# Leaf metabolites of northern versus southern Kandelia obovata populations at -4 °C (negative mode)

Two populations of the mangrove Kandelia obovata, one from Wenzhou in Zhejiang (north) and one from Quanzhou in Fujian (south), were raised in the same garden. Both were then cooled in incubators to a freezing -4 °C. This comparison contrasts the leaves of the northern population with those of the southern one at the freezing stage. The study reports that the northern plants recovered from this treatment, whereas the southern ones did not resume growth.

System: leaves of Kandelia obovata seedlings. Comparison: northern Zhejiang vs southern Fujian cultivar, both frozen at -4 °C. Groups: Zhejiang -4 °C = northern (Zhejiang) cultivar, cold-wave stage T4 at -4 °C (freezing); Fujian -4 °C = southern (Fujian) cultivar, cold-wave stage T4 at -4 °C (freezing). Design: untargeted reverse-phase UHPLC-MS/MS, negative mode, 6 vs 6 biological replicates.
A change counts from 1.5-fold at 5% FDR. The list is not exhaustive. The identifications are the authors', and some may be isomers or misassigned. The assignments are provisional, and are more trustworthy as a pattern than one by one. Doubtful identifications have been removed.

Of 58 compounds tested, 8 were higher and 3 lower in “Zhejiang -4 °C” than in “Fujian -4 °C”.

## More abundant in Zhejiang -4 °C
LPG 18:1: 5.4x, 6/6 agree, q=0.001; Glutathione disulfide: 4.3x, 6/6 agree, q=0.02; LPE 18:3: 4.2x, 6/6 agree, q=0.0003; LPG 16:0: 3.7x, 6/6 agree, q=0.0003; LPE 16:0: 3.5x, 6/6 agree, q=0.0003; LPE 18:2: 2.9x, 6/6 agree, q=0.002; 9,10,13-TriHOME: 2.2x, 6/6 agree, q=0.0006; S-Adenosylhomocysteine: 2.2x, 6/6 agree, q=0.02.

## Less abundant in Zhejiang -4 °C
Glutamic acid: 14x, 6/6 agree, q=0.0002; Aspartic acid: 5.2x, 6/6 agree, q=0.006; Phaseic acid: 1.5x, 6/6 agree, q=0.02.

At -4 °C the Zhejiang leaves hold more lysophospholipids (LPG 18:1 about 5-fold higher, LPE species 3- to 4-fold) and more glutathione disulfide. Glutamic and aspartic acid are much lower than in Fujian leaves. At the 8 °C starting stage the two populations hardly differ in these compounds, so the contrast arises during cooling.